Metabolites in fasting whole saliva of healthy young adults (Homo sapiens), positive-mode HILIC LC-MS

Healthy young adult volunteers in Okinawa, Japan, gave unstimulated whole saliva in the morning after an overnight fast. The samples were quenched in cold methanol and passed through a 10 kDa filter to remove proteins and cells. Polar metabolites were then analysed by hydrophilic-interaction chromatography and Orbitrap mass spectrometry in positive ionization mode. Whole saliva carries contributions from the salivary glands, oral epithelium, resident bacteria and the diet.

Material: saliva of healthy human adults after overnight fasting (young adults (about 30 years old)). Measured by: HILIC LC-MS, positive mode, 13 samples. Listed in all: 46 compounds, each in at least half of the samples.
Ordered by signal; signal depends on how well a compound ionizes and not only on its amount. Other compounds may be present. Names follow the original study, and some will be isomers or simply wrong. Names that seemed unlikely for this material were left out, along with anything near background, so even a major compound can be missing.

| rank | compound |
| --- | --- |
| 1 | Phosphocholine |
| 2 | Proline |
| 3 | Phenylalanine |
| 4 | Tyrosine |
| 5 | Betaine |
| 6 | Arginine |
| 7 | Glutamic acid |
| 8 | Citrulline |
| 9 | Histidine |
| 10 | Carnitine |
| 11 | Caffeine |
| 12 | CAR 2:0 |
| 13 | Adenosine |
| 14 | Threonine |
| 15 | N6-Acetyllysine |
| 16 | Adenine |
| 17 | Glycerophosphocholine |
| 18 | Hypoxanthine |
| 19 | Pantothenic acid |
| 20 | N-Acetylglucosamine |
| 21 | NAD+ |
| 22 | Tryptophan |
| 23 | Methionine |
| 24 | Dimethyllysine |
| 25 | CAR 3:0 |
| 26 | ATP |
| 27 | N-Acetylarginine |
| 28 | Nicotinamide |
| 29 | N-Acetylglutamic acid |
| 30 | Trimethyllysine |
| 31 | N6-Methyllysine |
| 32 | AMP |
| 33 | Serine |
| 34 | Dimethylguanosine |
| 35 | Glutathione disulfide |
| 36 | N-Acetylleucine or N-Acetylisoleucine |
| 37 | N2-Acetyllysine |
| 38 | CDP-choline |
| 39 | Hippuric acid |
| 40 | S-Adenosylmethionine |
| 41 | Ergothioneine |
| 42 | CAR 6:0 |
| 43 | Aspartic acid |
| 44 | Asparagine |
| 45 | N-Acetylcarnosine |
| 46 | 4-Aminobenzoic acid |

Phosphocholine and free amino acids such as proline, phenylalanine, tyrosine and arginine are prominent, together with betaine and carnitine. Caffeine and hippuric acid reflect dietary intake; caffeine is not made by human cells, and hippuric acid is a glycine conjugate of benzoate from diet and gut microbes. Energy and redox cofactors, including ATP, NAD+ and glutathione disulfide, are also detected; these are labile, so their measured levels depend on how quickly the samples were quenched.